**Metabolites detected in fasting serum of pregnant women with prior gestational diabetes (negative-ion LC-MS)**

Fasting blood serum was collected in early pregnancy (8–12 weeks) and mid-pregnancy (24–28 weeks) from multiparous women who had gestational diabetes in an earlier pregnancy, some of whom developed it again. Metabolites were extracted with methanol and profiled by untargeted liquid chromatography–mass spectrometry in negative ion mode, with identities assigned by matching spectra to reference libraries. This list names the compounds reported across all samples together, without amounts.

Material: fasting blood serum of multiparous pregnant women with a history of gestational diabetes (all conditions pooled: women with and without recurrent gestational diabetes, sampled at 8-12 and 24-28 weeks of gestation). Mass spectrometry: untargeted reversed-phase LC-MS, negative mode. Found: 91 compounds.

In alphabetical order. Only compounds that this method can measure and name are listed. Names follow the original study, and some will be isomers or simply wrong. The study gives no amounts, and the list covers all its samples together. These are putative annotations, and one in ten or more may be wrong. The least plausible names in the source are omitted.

• 1-Methylxanthine
• 12,13-DiHOME
• 19,20-DiHDPA
• 2-Hydroxycaproic acid
• 2-Hydroxyisocaproic acid
• 2-Oxoglutaric acid
• 3,7-Dimethyluric acid
• 3-Hydroxybutyric acid
• 3-Methoxy-4-hydroxyphenylglycol sulfate
• 3-Methyl-2-oxobutanoic acid
• 4-Hydroxyphenyllactic acid
• 9,10-DiHOME
• Acetaminophen
• Adrenic acid
• Allantoin
• Arachidic acid
• Arachidonic acid
• Arginine
• Asparagine
• Capric acid
• Chenodeoxycholic acid
• Cholic acid
• Citric acid
• Citrulline
• Dihomo-gamma-linolenic acid
• Docosahexaenoic acid
• Dodecanedioic acid
• EPA
• Estrone sulfate
• FA 20:1
• FA 20:2
• FA 22:5
• gamma-Glu-Met
• gamma-Glu-Tyr
• Gluconic acid
• Glutamic acid
• Glutamine
• Glyceric acid
• Glycerophosphocholine
• Glycochenodeoxycholic acid
• Glycocholic acid
• Glycolithocholic acid
• Hexadecanedioic acid
• Hippuric acid
• Indoxyl sulfate
• Isoleucine
• Ketoleucine
• Lauric acid
• Lithocholic acid
• LPC 15:0
• LPC 16:1
• LPC 18:1
• LPC 18:2
• LPC 20:4
• LPC 20:5
• LPC 22:6
• LPE 18:0
• LPE 18:2
• LPE 20:4
• LPE 22:6
• Lysine
• Malic acid
• MG 16:0
• MG 18:1
• MG 18:2
• N-Acetylleucine
• N-Acetylmethionine
• N-Acetylneuraminic acid
• N-Acetylornithine
• Ornithine
• Palmitic acid
• Pantothenic acid
• PC 16:1_18:2
• PC 18:0_20:3
• PC 18:0_22:5
• PC 18:1_20:4
• PC O-16:1_20:4
• PE O-18:1_20:4
• Phenylacetylglutamine
• Pseudouridine
• Sebacic acid
• Taurine
• Taurocholic acid
• Tetradecanedioic acid
• Theophylline
• Threonic acid
• Threonine
• Tryptophan
• Uric acid
• Uridine
• Xanthine

Negative-ion detection favours acidic compounds, and the list is rich in free fatty acids, including arachidonic, docosahexaenoic and eicosapentaenoic acids, along with their diol oxidation products (DiHOMEs, 19,20-DiHDPA), lysophospholipids and primary and glycine- or taurine-conjugated bile acids. Several compounds come from diet, gut microbes or medication rather than human metabolism, such as caffeine breakdown products (theophylline, 1-methylxanthine, 3,7-dimethyluric acid), hippuric acid, indoxyl sulfate, phenylacetylglutamine and acetaminophen. Estrone sulfate fits the hormonal state of pregnancy.